**Human red blood cell metabolites after 58 versus 10 hours of fasting**

Healthy young volunteers went without food for about two and a half days while continuing their routines, drinking only calorie-free drinks. Red blood cells were separated from morning venous blood by gentle centrifugation and quenched at once in cold methanol. Samples taken at 58 hours of fasting are compared with those from the same people at 10 hours, after a normal overnight fast. Polar metabolites were measured by hydrophilic interaction LC-MS in negative ion mode.

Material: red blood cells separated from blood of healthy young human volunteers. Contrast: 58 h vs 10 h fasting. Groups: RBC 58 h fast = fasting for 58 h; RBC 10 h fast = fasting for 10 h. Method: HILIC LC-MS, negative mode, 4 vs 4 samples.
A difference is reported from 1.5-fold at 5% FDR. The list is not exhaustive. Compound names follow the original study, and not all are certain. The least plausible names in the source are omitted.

Of 83 compounds tested, 8 were higher and 4 lower in “RBC 58 h fast” than in “RBC 10 h fast”.

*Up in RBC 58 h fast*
6-Phosphogluconic acid	35×, 4/4 agree
2-Oxobutanoic acid	7.7×, 4/4 agree
2-Oxoglutaric acid	5.5×, 4/4 agree
2-Hydroxybutyric acid	4.6×, 4/4 agree
Ophthalmic acid	2.5×, 4/4 agree
Ketoleucine	2.3×, 4/4 agree
3-Methyl-2-oxobutanoic acid	2.3×, 4/4 agree
Uridine	1.9×, 4/4 agree

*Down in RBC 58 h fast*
Chenodeoxycholic acid	29×, 4/4 agree
Glycochenodeoxycholic acid	6.6×, 4/4 agree
1-Methyladenosine	1.7×, 4/4 agree
Arginine	1.5×, 4/4 agree

6-Phosphogluconate rises most strongly. 2-Oxobutanoate, 2-hydroxybutyrate and ophthalmic acid also rise; ophthalmic acid is a glutathione analogue built with 2-aminobutyrate in place of cysteine. Chenodeoxycholic acid and its glycine conjugate fall, as expected when no meals stimulate bile release, but bile acids circulate in plasma, so their signal in this fraction probably reflects plasma trapped between the cells.